**Metabolites annotated in rat serum by negative-mode untargeted LC-MS in a Helicobacter pylori gastritis study**

Male Sprague-Dawley rats were infected with Helicobacter pylori to induce gastritis, and some were then given the essential oil of Alpinia officinarum (lesser galangal), a traditional digestive remedy. Serum from uninfected controls, infected rats and infected rats treated with the oil was extracted with methanol/acetonitrile and profiled by reverse-phase UHPLC-MS/MS in negative ionization mode. This page lists the metabolites annotated across all groups together, by matching spectra to public databases.

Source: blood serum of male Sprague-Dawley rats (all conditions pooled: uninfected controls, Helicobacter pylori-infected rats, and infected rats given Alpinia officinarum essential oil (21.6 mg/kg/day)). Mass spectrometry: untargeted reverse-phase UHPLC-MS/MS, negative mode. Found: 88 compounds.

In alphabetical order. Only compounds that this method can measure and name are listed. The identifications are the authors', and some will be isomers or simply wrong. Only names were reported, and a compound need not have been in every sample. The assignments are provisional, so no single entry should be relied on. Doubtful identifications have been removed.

12-HETE; 2-Hydroxy-3-methylbutyric acid; 2-Hydroxy-3-methylpentanoic acid; 2-Hydroxyglutaric acid; 2-Methylbutyrylglycine; 2-Oxoglutaric acid; 3-(3-Hydroxyphenyl)propionic acid sulfate; 3-Hydroxy-3-methylglutaric acid; 3-Methyl-2-oxovaleric acid; 3-Methylhistidine; 4-Hydroxyphenyllactic acid; 4-Pyridoxic acid; 7-Ketolithocholic acid; Acetylglycine; Adipic acid.
Ala-Gly; Allantoin; Arachidonic acid; Arginine; Asp-Ile; Aspartic acid; Azelaic acid; Cholic acid; Citric acid; Citrulline; Deoxycholic acid; Deoxyuridine; Docosahexaenoic acid; Docosapentaenoic acid; Enterolactone.
Equol 4'-O-glucuronide; Fumaric acid; gamma-Glu-Leu; Glutamic acid; Glycochenodeoxycholic acid; Heptadecanoic acid; Hexadecanedioic acid; Hippuric acid; Hyocholic acid; Indoleacrylic acid; Indolelactic acid; Indoxyl sulfate; Isocitric acid; Kynurenic acid; LPC 16:0.
LPC 16:1; LPC 18:1; LPC 18:3; LPC 20:2; LPC 20:4; LPC 20:5; LPC O-16:0; LPC P-16:0; LPC P-18:0; LPE 16:0; LPE 16:1; LPE 18:0; LPE 18:1; LPE 18:2; LPE 20:4.
LPE 22:6; LPE P-16:0; LPE P-18:0; LPE P-18:1; Malic acid; N-Acetylalanine; N-Acetylleucine; N-Acetylmethionine; N-Acetylphenylalanine; N-Acetylvaline; p-Cresol sulfate; Pantothenic acid; PC 36:2; PC 38:6; PE 18:0_18:2.
PE 18:0_20:4; Phenol sulfate; Phenylacetylglycine; Phenylalanine; Phenyllactic acid; PI 18:0_20:4; SM 34:1;O2; SM 42:2;O2; Suberic acid; Taurine; Threonine; Tryptophan; Uridine.

Alongside amino acids, organic acids of the citric acid cycle and many lysophosphatidylcholines and lysophosphatidylethanolamines, the list includes primary and secondary bile acids such as cholic, deoxycholic, 7-ketolithocholic and glycochenodeoxycholic acid. Several compounds come from gut bacteria or diet rather than from the rat itself, including indoxyl sulfate, p-cresol sulfate, phenylacetylglycine, hippuric acid, enterolactone and an equol glucuronide. These annotations rest on database matching in an untargeted survey, so individual identities, especially among isomeric bile acids, are tentative.